**Metabolites in culture medium of primary rat hepatocytes after 24 h with solvent control**

Cryopreserved hepatocytes from male Wistar rats were thawed, plated on collagen and cultured overnight. They were then kept for 24 h with only the 0.1% DMSO solvent, as the control for exposure to the complex I inhibitor tebufenpyrad, and the spent medium was analysed in negative ion mode.

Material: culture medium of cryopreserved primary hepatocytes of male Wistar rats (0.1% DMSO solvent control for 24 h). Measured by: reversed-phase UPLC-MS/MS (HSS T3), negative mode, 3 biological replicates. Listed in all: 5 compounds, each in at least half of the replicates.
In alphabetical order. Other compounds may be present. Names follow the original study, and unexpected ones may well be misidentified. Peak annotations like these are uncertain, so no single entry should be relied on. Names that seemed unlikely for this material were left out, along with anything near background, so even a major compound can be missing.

* 3-Hydroxydecanoic acid
* 3-Hydroxydodecanoic acid
* Hexadecanedioic acid
* Taurochenodeoxycholic acid
* Tryptophan

The list includes taurochenodeoxycholic acid, a taurine-conjugated bile acid of the kind hepatocytes secrete, along with medium-chain 3-hydroxy fatty acids and the dicarboxylic acid hexadecanedioic acid. Tryptophan is an ingredient of the culture medium. The three replicates are wells seeded from a single batch of cryopreserved hepatocytes, not separate animals.